Metabolites of uninfected human AGS gastric cells, with or without Latilactobacillus sakei (reverse-phase LC-MS, negative ion mode)

AGS is a human gastric adenocarcinoma cell line used to model the stomach epithelium. This page combines uninfected cultures that were either left untreated or exposed to the candidate probiotic bacterium Latilactobacillus sakei LZ217. Metabolites were extracted with aqueous methanol and profiled by untargeted reverse-phase LC-MS/MS in negative ion mode.

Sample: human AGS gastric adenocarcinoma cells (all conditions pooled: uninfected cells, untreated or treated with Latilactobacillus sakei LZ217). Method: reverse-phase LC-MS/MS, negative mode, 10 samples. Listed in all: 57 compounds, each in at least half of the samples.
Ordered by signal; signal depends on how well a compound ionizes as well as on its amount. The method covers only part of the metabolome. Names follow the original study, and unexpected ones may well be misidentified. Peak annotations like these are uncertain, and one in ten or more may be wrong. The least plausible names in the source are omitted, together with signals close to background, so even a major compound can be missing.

Rank	Molecule
1	2-Oxoadipic acid
2	Succinic acid
3	Ornithine
4	Thymidine
5	Malic acid
6	dTMP
7	5-Methyl-2'-deoxycytidine
8	CAR 2:0
9	Carbamoylaspartic acid
10	Adenine
11	N-Acetylneuraminic acid
12	Orotic acid
13	Asparagine
14	Gluconic acid
15	4-Hydroxyphenyllactic acid
16	Citric acid
17	3-Hydroxybutyric acid
18	Ala-Leu
19	UMP
20	Tryptophan
21	Stearic acid
22	FMN
23	2'-Deoxyinosine
24	2-Oxo-4-methylthiobutanoic acid
25	Pro-Leu
26	Riboflavin
27	Pseudouridine
28	Glycerol 3-phosphate
29	Deoxyuridine
30	Leu-Pro
31	Cysteine-glutathione disulfide
32	Deoxyguanosine
33	GMP
34	AMP
35	Capric acid
36	CMP-N-acetylneuraminic acid
37	Ribose
38	Ala-Val
39	Cys-Gly
40	Arachidonic acid
41	cAMP
42	Pantetheine
43	Docosahexaenoic acid
44	PC 16:0_16:0
45	Pentadecanoic acid
46	LPC 18:1
47	LPC 16:1
48	FA 20:1
49	N2,N2-Dimethylguanosine
50	LPE 18:2
51	LPC 20:4
52	EPA
53	LPE 22:5
54	LPE 22:6
55	LPC 18:2
56	LPE 22:4
57	Docosapentaenoic acid

2-Oxoadipic acid gives the strongest signal, followed by succinic acid, ornithine, thymidine and malic acid, then the thymidine nucleotide dTMP. The pyrimidine-synthesis intermediates carbamoylaspartic acid and orotic acid are also prominent. Because untreated and L. sakei-exposed cultures are pooled, the list mixes two conditions and may include some bacterial metabolites.